**Polar metabolites of Streptococcus pyogenes SP444 (M4) cells in RPMI 1640**

SP444 is an emm type M4 Streptococcus pyogenes isolate from blood. Cells grown overnight in rich broth were transferred to RPMI 1640 medium, then quenched in cold PBS, washed and extracted in cold methanol–water. Polar metabolites were identified against authentic standards by hydrophilic interaction LC-MS in negative ion mode.

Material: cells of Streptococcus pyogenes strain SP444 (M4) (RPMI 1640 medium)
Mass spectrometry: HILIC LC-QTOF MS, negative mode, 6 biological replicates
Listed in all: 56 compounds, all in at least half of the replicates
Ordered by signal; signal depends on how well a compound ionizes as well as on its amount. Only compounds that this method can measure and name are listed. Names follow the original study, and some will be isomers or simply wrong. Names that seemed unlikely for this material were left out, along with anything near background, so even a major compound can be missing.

Carbamoylaspartic acid
Glutamic acid
Aspartic acid
Pyroglutamic acid
Orotic acid
Uracil
Threonine
Glyceric acid
Adenine
UDP-N-acetylglucosamine
Asparagine
Pantothenic acid
Palmitic acid
NADH
3-Phosphoglyceric acid
AMP
Proline
Phosphoenolpyruvic acid
Histidine
UDP-galactose
Oleic acid
Fructose
Malic acid
Adenosine
Phenylalanine
Methionine
Cytidine
Uridine
Glycine
Myristic acid
ADP
dUMP
CMP
UDP
Tyrosine
Guanine
UMP
Leucine
Coenzyme A
Guanosine
2-Oxoglutaric acid
Serine
Glutathione
Succinic acid
GMP
Ala-Gly
Thiamine pyrophosphate
Maltose
Valine
Galactose
Alanine
Glucose
dCMP
Isoleucine
Ribose 5-phosphate
Tryptophan

Carbamoylaspartate and orotate rank among the strongest signals, alongside glutamate, aspartate and pyroglutamate; both are intermediates of de novo pyrimidine synthesis. Uracil is also prominent.